== PC 14:0_16:0 ==

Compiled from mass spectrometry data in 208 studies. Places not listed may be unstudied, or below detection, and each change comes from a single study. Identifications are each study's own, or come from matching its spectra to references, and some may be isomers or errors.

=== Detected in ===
• blood plasma (Homo sapiens) [21 studies]
• liver (Mus musculus) [15 studies]
• blood serum (Homo sapiens) [12 studies]
• blood serum (Mus musculus) [11 studies]
• feces (Homo sapiens) [4 studies]
• brain (Mus musculus) [4 studies]
• breast milk (Homo sapiens) [3 studies]
• gastrocnemius muscle (Mus musculus) [3 studies]
• feces (Mus musculus) [3 studies]
• colon (Mus musculus) [3 studies]
• blood plasma (Rattus norvegicus) [3 studies]
• blood serum (Gallus gallus) [2 studies]
• HepG2 cells (Homo sapiens) [2 studies]
• MDA-MB-231 cells (Homo sapiens) [2 studies]
• A549 cells (Homo sapiens) [2 studies]
• lung (Mus musculus) [2 studies]
• hippocampus (Mus musculus) [2 studies]
• RAW264.7 cells (Mus musculus) [2 studies]
• heart (Mus musculus) [2 studies]
• skin (Mus musculus) [2 studies]
• kidney (Mus musculus) [2 studies]
• grain (Oryza sativa) [2 studies]
• blood serum (Rattus norvegicus) [2 studies]
• seed (Amaranthus caudatus) [1 study]
• seed (Amaranthus cruentus) [1 study]
• skin (Anas platyrhynchos) [1 study]
• coelomic fluid (Azumapecten farreri) [1 study]
• milk (Bos grunniens) [1 study]
• blood serum (Bos taurus) [1 study]
• milk (Bos taurus) [1 study]
• mammary epithelial cells (Bos taurus) [1 study]
• milk (Bubalus bubalis) [1 study]
• milk (Camelus bactrianus) [1 study]
• lung (Canis lupus familiaris) [1 study]
• lung (Canis lupus familiaris with Toxocara canis) [1 study]
• milk (Capra hircus) [1 study]
• CHO-K1 GS cells (Cricetulus griseus) [1 study]
• CHO-K1 cells (Cricetulus griseus) [1 study]
• CHO-DXB11 cells (Cricetulus griseus) [1 study]
• hindgut (Cyprinus carpio) [1 study]
• hindgut (Cyprinus carpio with Aeromonas hydrophila) [1 study]
• intestinal contents (Cyprinus carpio) [1 study]
• kidney marrow (Danio rerio) [1 study]
• whole adult (Drosophila melanogaster) [1 study]
• head (Drosophila melanogaster) [1 study]
• brain (Eleutheronema tetradactylum) [1 study]
• cultured cells (Emiliania huxleyi) [1 study]
• cultured cells (Emiliania huxleyi with Emiliania huxleyi virus) [1 study]
• epidermis (Epinephelus fuscoguttatus x Epinephelus lanceolatus) [1 study]
• milk (Equus asinus) [1 study]
• milk (Equus caballus) [1 study]
• HCT116 cells (Homo sapiens) [1 study]
• SiHa cells (Homo sapiens) [1 study]
• blood (Homo sapiens) [1 study]
• HONE-1 cells (Homo sapiens) [1 study]
• HEK293T cells (Homo sapiens) [1 study]
• Huh7 cells (Homo sapiens) [1 study]
• iPSC-derived brain organoids (Homo sapiens) [1 study]
• colostrum (Homo sapiens) [1 study]
• colorectal tumor (Homo sapiens) [1 study]
• breast cancer xenograft (Homo sapiens with Mus musculus) [1 study]
• breast cancer xenograft (Homo sapiens with Mus musculus with Gallus gallus) [1 study]
• LIM1215 cells (Homo sapiens) [1 study]
• diabetic foot ulcer (Homo sapiens with Staphylococcus aureus) [1 study]
• NCI-H460 cells (Homo sapiens) [1 study]
• synovial fluid (Homo sapiens) [1 study]
• skin fibroblasts (Homo sapiens) [1 study]
• tear fluid (Homo sapiens) [1 study]
• N/TERT-1 cells (Homo sapiens) [1 study]
• A549 cells (Homo sapiens with Alphainfluenzavirus influenzae) [1 study]
• cortical organoids (Homo sapiens) [1 study]
• SH-SY5Y cells (Homo sapiens) [1 study]
• gastric cancer cell lines (Homo sapiens) [1 study]
• Ramos cells (Homo sapiens) [1 study]
• B cells (Homo sapiens with Human gammaherpesvirus 4) [1 study]
• PC-3M cells (Homo sapiens) [1 study]
• skin (Homo sapiens) [1 study]
• patient-derived xenograft tumor (Homo sapiens with Mus musculus) [1 study]
• breast tumor (Homo sapiens) [1 study]
• meconium (Homo sapiens) [1 study]
• leukocytes (Homo sapiens) [1 study]
• blood plasma (Homo sapiens with Trypanosoma brucei) [1 study]
• red blood cells (Homo sapiens) [1 study]
• oropharynx (Homo sapiens) [1 study]
• uterine fluid (Homo sapiens) [1 study]
• meningioma (Homo sapiens) [1 study]
• MCF-7 cells (Homo sapiens) [1 study]
• milk (Homo sapiens) [1 study]
• glioblastoma xenograft (Homo sapiens with Mus musculus) [1 study]
• regulatory T cells (Homo sapiens) [1 study]
• OVCAR-8 cells (Homo sapiens) [1 study]
• 786-O cells (Homo sapiens) [1 study]
• follicular fluid (Homo sapiens) [1 study]
• corpus callosum (Homo sapiens) [1 study]
• PANC-1 cells (Homo sapiens) [1 study]
• SW1990 cells (Homo sapiens) [1 study]
• pancreas (Homo sapiens) [1 study]
• Panc 10.05 cells (Homo sapiens) [1 study]
• breast cancer cell lines (Homo sapiens) [1 study]
• ISE6 cells (Ixodes scapularis) [1 study]
• ISE6 cells (Ixodes scapularis with Anaplasma phagocytophilum) [1 study]
• ISE6 cells (Ixodes scapularis with Borrelia burgdorferi) [1 study]
• ISE6 cells (Ixodes scapularis with Rickettsia buchneri) [1 study]
• bone marrow mesenchymal stromal cells (Mus musculus) [1 study]
• EO771 cells (Mus musculus) [1 study]
• cancer-associated adipocytes (Mus musculus) [1 study]
• sperm (Mus musculus) [1 study]
• heart left ventricle (Mus musculus) [1 study]
• bone marrow-derived osteoclasts (Mus musculus) [1 study]
• medial prefrontal cortex (Mus musculus) [1 study]
• BV-2 cells (Mus musculus) [1 study]
• tumor-associated macrophages (Mus musculus) [1 study]
• frontal lobe (Mus musculus) [1 study]
• skin wound (Mus musculus) [1 study]
• spleen B cells (Mus musculus) [1 study]
• 4T1 tumor (Mus musculus) [1 study]
• tear fluid (Mus musculus) [1 study]
• MSIE cells (Mus musculus) [1 study]
• cecal contents (Mus musculus) [1 study]
• MC3T3-E1 cells (Mus musculus) [1 study]
• C2C12 cells (Mus musculus) [1 study]
• hepatocytes (Mus musculus) [1 study]
• left ventricle (Mus musculus) [1 study]
• milk (Mus musculus) [1 study]
• liver tumor (Mus musculus) [1 study]
• colorectal tumor (Mus musculus) [1 study]
• subcutaneous adipose tissue (Mus musculus) [1 study]
• intestinal contents (Mus musculus) [1 study]
• intestinal contents (Mus musculus with Escherichia coli) [1 study]
• stomach (Mus musculus) [1 study]
• lens (Mus musculus) [1 study]
• lens fiber cells (Mus musculus) [1 study]
• epididymal white adipose tissue (Mus musculus) [1 study]
• skeletal muscle (Mus musculus) [1 study]
• visceral white adipose tissue (Mus musculus) [1 study]
• CD8-positive T cells (Mus musculus) [1 study]
• embryonic stem cells (Mus musculus) [1 study]
• prostate (Mus musculus) [1 study]
• placenta (Mus musculus) [1 study]
• fetal serum (Mus musculus) [1 study]
• quadriceps muscle (Mus musculus) [1 study]
• embryonic fibroblasts (Mus musculus) [1 study]
• eye (Mus musculus) [1 study]
• cerebral cortex (Mus musculus) [1 study]
• retina (Mus musculus) [1 study]
• striatum (Mus musculus) [1 study]
• colon contents (Mus musculus) [1 study]
• colon contents (Mus musculus with Trichinella spiralis) [1 study]
• longissimus dorsi muscle (Ovis aries) [1 study]
• skeletal muscle satellite cells (Ovis aries) [1 study]
• milk (Ovis aries) [1 study]
• left ventricle (Papio anubis) [1 study]
• liver (Rattus norvegicus) [1 study]
• colon (Rattus norvegicus) [1 study]
• cecal content (Rattus norvegicus) [1 study]
• feces (Rattus norvegicus) [1 study]
• CTX TNA2 cells (Rattus norvegicus) [1 study]
• intestinal contents (Salmo salar) [1 study]
• blood serum (Sus scrofa) [1 study]
• backfat (Sus scrofa) [1 study]
• placenta (Sus scrofa) [1 study]
• milk (Sus scrofa) [1 study]
• heart (Sus scrofa) [1 study]
• liver (Sus scrofa) [1 study]
• ileum (Sus scrofa) [1 study]
• blubber (Tursiops truncatus) [1 study]
• supragingival dental plaque (microbial community with Homo sapiens) [1 study]

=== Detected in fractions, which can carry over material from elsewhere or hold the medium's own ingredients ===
• retina, photoreceptor outer segments (Danio rerio) [1 study]
• flight muscle, mitochondria (Drosophila melanogaster) [1 study]
• Huh7 cells, Golgi apparatus (Homo sapiens) [1 study]
• glioblastoma stem cells, culture medium (Homo sapiens) [1 study]
• glioblastoma stem cells, culture medium (Homo sapiens with Rattus norvegicus) [1 study]
• adipocytes, culture medium (Homo sapiens) [1 study]
• brain organoids, culture medium (Rattus norvegicus) [1 study]

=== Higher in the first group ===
• fasting blood plasma of adults in an inpatient feeding trial; ultra-processed diet vs unprocessed diet (2 weeks each, crossover): 2.7× (n=20)
• blood serum of adult male C57BL/6J mice; high-fat diet vs standard diet, wild type: 15× (n=4)
• blood serum of adult male C57BL/6J mice; high-fat diet vs standard diet, NQO1 transgenic: 11× (n=5)
• splenic CD8+ T cells from 8-week-old C57BL/6J mice, cultured in vitro; 12 h activation vs naive (0 h): 2.4× (n=3)
• splenic CD8+ T cells from 8-week-old C57BL/6J mice, cultured in vitro; 24 h activation vs naive (0 h): 6.6× (n=3)
• splenic CD8+ T cells from 8-week-old C57BL/6J mice, cultured in vitro; 48 h activation vs naive (0 h): 11× (n=3)
• splenic CD8+ T cells from 8-week-old C57BL/6J mice, cultured in vitro; 96 h after activation vs naive (0 h): 6.3× (n=3)
• epididymal white adipose tissue of adult male C57BL/6J mice; high-fat diet vs standard diet, wild type: 8.8× (n=5)
• feces of female C57BL/6J mice; antibiotic treatment vs untreated: 2.9× (n=8)
• dehusked grain of Hassawi red rice (Oryza sativa); multiplex Hd2/Hd4/Hd5/GS3/GN1a/Sd1 mutant vs wild type: 1.7× (n=3)
• human nasopharyngeal carcinoma HONE-1 cells; IDH1 overexpression vs empty vector: 4.2× (n=6)
• Ixodes scapularis ISE6 embryonic cells; Borrelia burgdorferi infection (1 h) vs uninfected: 4.2× (n=4)
• kidneys of male C57BL/6J mice; ischemia-reperfusion injury (45 days) vs uninjured, aged mice: 2.1× (n=3)
• kidneys of male C57BL/6J mice; aged (12 months) vs young (8 weeks), both after ischemia-reperfusion injury: 1.7× (n=3)
• liver of young male C57BL/6J mice; 2-h nighttime restricted feeding vs ad libitum regular diet: 2× (n=5)
• right hepatic lobe of mice; high-dose etomidate vs control: 1.6× (n=5)
• liver of adult male C57BL/6J mice; high-fat diet vs standard diet, wild type: 5.8× (n=5)
• liver of adult male C57BL/6J mice; high-fat diet vs standard diet, NQO1 transgenic: 6.3× (n=5)
• human meningioma tumour tissue; grade III (anaplastic) vs grade I (benign) meningioma: 2.4× (n=6)
• human meningioma tumour tissue; grade II (atypical) vs grade I (benign) meningioma: 1.6× (n=16)
• skeletal muscle of adult male C57BL/6J mice; high-fat diet vs standard diet, wild type: 3.6× (n=5)
• skeletal muscle of adult male C57BL/6J mice; high-fat diet vs standard diet, NQO1 transgenic: 3.5× (n=5)
• skin biopsies from the lower leg of older human adults; chronic venous ulcer edge vs unwounded skin: 1.8× (n=9)
• visceral white adipose tissue of adult male C57BL/6J mice; high-fat diet vs standard diet, wild type: 10× (n=5)
• visceral white adipose tissue of adult male C57BL/6J mice; high-fat diet vs standard diet, NQO1 transgenic: 6.6× (n=5)

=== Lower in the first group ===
• fasting blood plasma of adults; Parkinson's disease vs healthy controls: 1.8× (n=50)
• fasting blood serum from adults; diabetic kidney disease vs controls: 2.1× (n=8)
• blood serum of 24-week-old FVB mice; high-fat diet vs control diet, both wild type: 1.7× (n=6)
• mid-brain segment including basal ganglia of C57BL/6 mice; postnatal day 56 vs postnatal day 21, vehicle-treated: 2.4× (n=6)
• colorectal tumours of AOM/DSS-treated female C57BL/6J mice; Peptostreptococcus stomatis vs no bacterial intervention: 2.5× (n=3)
• colorectal tumours of AOM/DSS-treated female C57BL/6J mice; Faecalibacterium prausnitzii plus Peptostreptococcus stomatis vs no bacterial intervention: 26× (n=3)
• SV40 large T-immortalized mouse embryonic fibroblasts; TOFA (8 h) vs DMSO: 3.3× (n=3)
• SV40 large T-immortalized mouse embryonic fibroblasts; TOFA plus erastin vs erastin alone (8 h): 2.9× (n=3)
• mouse EO771 breast cancer cells; palmitoleic acid (5 µM, 2 days) vs DMSO: 1.7× (n=3)
• human HepG2 hepatoma cells; palmitate (0.25 mM, 24 h) vs untreated: 1.6× (n=3)
• liver of young male C57BL/6J mice; 30% inulin fiber diet vs regular diet: 1.5× (n=5)
• liver of C57BL/6 mice; postnatal day 56 vs postnatal day 21, vehicle-treated: 3.9× (n=6)
• immortalized mouse small intestinal epithelial (MSIE) cells; 2 mM butyrate (2 days) vs untreated: 2.1× (n=4)
• human OVCAR-8 ovarian carcinoma cells; MMD knockout vs non-targeting control: 2.2× (n=3)
• human PC-3M prostate cancer cells; KMT9α siRNA knockdown vs control siRNA (72 h): 1.5× (n=6)
• dorsolateral prostate lobes of 24-week-old FVB mice; high-fat diet vs control diet, both wild type: 1.6× (n=6)
• human SU-DHL-6 diffuse large B cell lymphoma cells; 500 nM IKE vs DMSO (24 h): 1.5× (n=3)
• human SU-DHL-6 diffuse large B cell lymphoma cells; 1 µM IKE vs DMSO (24 h): 1.9× (n=3)